## Lipid changes after TOFA treatment in mouse embryonic fibroblasts (positive-mode lipidomics)

SV40 large T-immortalized mouse embryonic fibroblasts were treated for 8 h with TOFA or with DMSO vehicle. TOFA (5-(tetradecyloxy)-2-furoic acid) inhibits acetyl-CoA carboxylase, which makes malonyl-CoA for fatty acid synthesis and is the enzyme AMPK inactivates by phosphorylation under energy stress. Positive-mode analysis mainly captures neutral lipids such as triacylglycerols and diacylglycerols.

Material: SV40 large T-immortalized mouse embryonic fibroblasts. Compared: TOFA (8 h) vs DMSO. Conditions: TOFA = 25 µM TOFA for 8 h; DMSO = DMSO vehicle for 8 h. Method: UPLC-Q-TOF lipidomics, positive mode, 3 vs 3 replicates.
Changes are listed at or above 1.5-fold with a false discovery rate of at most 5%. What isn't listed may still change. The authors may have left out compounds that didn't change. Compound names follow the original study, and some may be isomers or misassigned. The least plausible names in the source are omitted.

Of 36 compounds tested, 1 was higher and 31 lower in “TOFA” than in “DMSO”.

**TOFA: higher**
- LPE 16:0 [2.2×]

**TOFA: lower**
- TG 46:2 [6.3×]
- TG 52:5 [6×]
- DG 32:1 [5.3×]
- TG 60:11 [5×]
- TG 54:6 [4.9×]
- TG 48:2 [4.8×]
- TG 46:1 [4.5×]
- TG 56:7 [4.4×]
- TG 56:8 [4.3×]
- TG 50:3 [4.3×]
- TG 48:3 [4.1×]
- TG 52:4 [4.1×]
- DG 34:1 [3.9×]
- PG 16:0_18:1 [3.4×]
- DG 32:0 [3.2×]
- TG 56:6 [3×]
- DG 36:2 [2.9×]
- TG 54:5 [2.8×]
- PC 32:2 [2.6×]
- TG 50:2 [2.6×]
- TG 52:3 [2.4×]
- TG 58:7 [2.3×]
- TG 54:4 [2.2×]
- PE P-16:0_22:6 [2×]
- DG 36:1 [1.9×]
- TG 52:2 [1.8×]
- PC 32:1 [1.7×]
- TG 50:1 [1.7×]
- Cer 18:2;O2/16:0 [1.7×]
- Cer 18:1;O2/24:0 [1.7×]
- HexCer 18:1;O2/16:0 [1.6×]

Almost every triacylglycerol and diacylglycerol detected is lower after TOFA, by roughly two- to six-fold. Short-chain phosphatidylcholines (PC 32:1, PC 32:2), ceramides and a hexosylceramide also fall. These patterns fit reduced de novo fatty acid supply. LPE 16:0 is modestly higher.